## Polar metabolites and fatty acids in whole mouse kidney measured by GC-MS

Whole kidneys were taken from control mice and from mice of a cardiovascular-kidney-metabolic syndrome model, some of which received empagliflozin, an SGLT2 inhibitor that blocks glucose reabsorption in the proximal tubule, packaged in nanoparticles aimed at the first proximal tubule segment. The tissue was snap-frozen, extracted in cold methanol, chloroform and water, and derivatized by methoximation and silylation before GC-MS. This page pools kidneys from all conditions to show which small molecules dominate the tissue overall.

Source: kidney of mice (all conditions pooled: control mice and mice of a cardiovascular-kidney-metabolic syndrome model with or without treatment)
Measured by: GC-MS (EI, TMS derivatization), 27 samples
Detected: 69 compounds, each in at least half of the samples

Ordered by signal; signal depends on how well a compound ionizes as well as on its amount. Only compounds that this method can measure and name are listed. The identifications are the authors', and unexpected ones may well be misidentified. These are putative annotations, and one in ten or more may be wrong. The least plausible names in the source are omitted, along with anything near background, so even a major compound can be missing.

Inosine; Lactic acid; Cholesterol; Serine; Glycine; Glycerol 1-phosphate; Aspartic acid; Glucose; Phosphate; Glutamic acid.
Pyroglutamic acid; Threonine; Phosphoethanolamine; Alanine; Cysteine; Glycerol; Valine; Lysine; Urea; Malic acid.
3-Phosphoglyceric acid; Uracil; Palmitic acid; Proline; Leucine; Xanthine; Gluconic acid; Stearic acid; Xylitol; AMP.
Asparagine; Creatinine; Hypoxanthine; Dehydroascorbic acid; Guanosine; Oleic acid; Methionine; Glyceric acid; Isoleucine; Ascorbic acid.
Cystine; Linoleic acid; Hypotaurine; Glycerol 2-phosphate; beta-Alanine; Oxalic acid; Tryptophan; Adenosine; Glutamine; Pantothenic acid.
Succinic acid; Ribose 5-phosphate; Fumaric acid; Fructose; Glucose 6-phosphate; Citric acid; Ribulose 5-phosphate; Glycolic acid; Phosphoenolpyruvic acid; Putrescine.
Dihydroxyacetone phosphate; Palmitoleic acid; Pyrophosphate; 6-Phosphogluconic acid; Xanthosine; Pipecolic acid; 5'-Methylthioadenosine; IMP; GMP.

Amino acids, lactate, glucose, glycerol phosphate and cholesterol rank high, and urea and creatinine, which the kidney handles in excretion, are also detected. Inosine tops the list and xanthine and hypoxanthine are readily detected, while IMP and GMP sit near the bottom, which nucleotide breakdown during harvest can produce. Signal strength in GC-MS depends on derivatization and fragmentation, so the ranking is only a rough guide to relative amounts between different compounds, and the kidney contains blood.